== Urinary metabolites of female C57BL/6 mice after repeated 30 µg/kg TCDD versus sesame oil ==

Female C57BL/6 mice received 30 µg/kg TCDD or sesame oil by oral gavage every four days, and two-hour urine samples were taken on day 26. TCDD is a potent aryl hydrocarbon receptor (AhR) agonist that causes fatty liver, inflammation and fibrosis in mice and alters hepatic central carbon and amino acid metabolism. Urinary metabolites were quantified with a targeted negative-mode LC-MS/MS method.

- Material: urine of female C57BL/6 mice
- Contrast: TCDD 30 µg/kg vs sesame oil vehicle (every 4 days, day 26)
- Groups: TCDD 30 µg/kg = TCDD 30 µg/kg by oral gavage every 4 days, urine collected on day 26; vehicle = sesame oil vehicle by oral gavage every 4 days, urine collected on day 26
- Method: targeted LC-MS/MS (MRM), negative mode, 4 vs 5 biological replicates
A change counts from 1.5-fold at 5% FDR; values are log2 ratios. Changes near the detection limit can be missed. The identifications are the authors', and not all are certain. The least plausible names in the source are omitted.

Of 44 compounds compared, 16 were higher and 3 lower in “TCDD 30 µg/kg” than in “vehicle”.

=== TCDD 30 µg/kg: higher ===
{"name": "Ascorbic acid", "log2 fold change": "+7.6"}
{"name": "Glycolic acid", "log2 fold change": "+1.9"}
{"name": "Xanthurenic acid", "log2 fold change": "+1.9"}
{"name": "cAMP", "log2 fold change": "+1.9"}
{"name": "Aspartic acid", "log2 fold change": "+1.8"}
{"name": "Phenyllactic acid", "log2 fold change": "+1.8"}
{"name": "N-Acetylalanine", "log2 fold change": "+1.6"}
{"name": "Tyrosine", "log2 fold change": "+1.6"}
{"name": "Indole-3-carboxylic acid", "log2 fold change": "+1.5"}
{"name": "Phenylpyruvic acid", "log2 fold change": "+1.2"}
{"name": "Kynurenic acid", "log2 fold change": "+1.2"}
{"name": "Glucuronic acid", "log2 fold change": "+1.2"}
{"name": "Quinolinic acid", "log2 fold change": "+0.9"}
{"name": "Uric acid", "log2 fold change": "+0.9"}
{"name": "Glyceric acid", "log2 fold change": "+0.8"}
{"name": "Allantoin", "log2 fold change": "+0.6"}

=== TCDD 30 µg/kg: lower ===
{"metabolite": "Malic acid", "log2 fold change": -1.4}
{"metabolite": "Lactic acid", "log2 fold change": -1.3}
{"metabolite": "Pyruvic acid", "log2 fold change": -1.1}

Ascorbic acid rises the most, together with glucuronic acid, which lies on the pathway the mouse liver uses to make ascorbate. Xanthurenic, kynurenic and quinolinic acid, all products of tryptophan breakdown, are higher. The glycolytic end products pyruvic and lactic acid, together with malic acid, are lower.